== Doxycycline-induced SLC7A3 overexpression versus uninduced human HEK293 Jump-In T-REx cells: targeted amino acids and biogenic amines ==

SLC7A3 (CAT3) is a plasma-membrane transporter for the cationic amino acids arginine, lysine and ornithine. In this engineered HEK293 line its transgene is switched on by doxycycline, and induced cells grown overnight were compared with uninduced cells of the same line. Intracellular amino acids and related amines were measured with a targeted kit.

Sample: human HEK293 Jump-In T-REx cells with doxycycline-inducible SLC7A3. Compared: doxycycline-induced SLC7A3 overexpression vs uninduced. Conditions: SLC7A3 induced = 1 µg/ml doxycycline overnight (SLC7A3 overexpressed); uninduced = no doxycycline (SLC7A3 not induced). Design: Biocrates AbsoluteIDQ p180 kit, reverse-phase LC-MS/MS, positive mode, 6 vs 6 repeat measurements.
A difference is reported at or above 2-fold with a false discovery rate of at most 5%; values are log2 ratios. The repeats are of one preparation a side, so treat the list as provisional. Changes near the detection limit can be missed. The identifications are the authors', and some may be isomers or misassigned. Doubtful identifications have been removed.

Of 30 compounds tested, 5 were higher and none lower in “SLC7A3 induced” than in “uninduced”.

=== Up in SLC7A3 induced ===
Metabolite	Log2 ratio	q
SDMA	+2.3	2e-08
2-Aminoadipic acid	+1.9	1e-09
Ornithine	+1.8	1e-05
Arginine	+1.5	1e-09
Lysine	+1.5	2e-08

Rising metabolites include the transporter's substrates arginine, lysine and ornithine, together with symmetric dimethylarginine and 2-aminoadipic acid, which are related to arginine and lysine respectively. The changes that passed the test are all increases. The comparison does not include doxycycline given to cells without the transgene, so a small contribution from the drug itself cannot be ruled out, although the specificity for transporter substrates argues against it. The six replicates per condition are technical wells from a single experiment.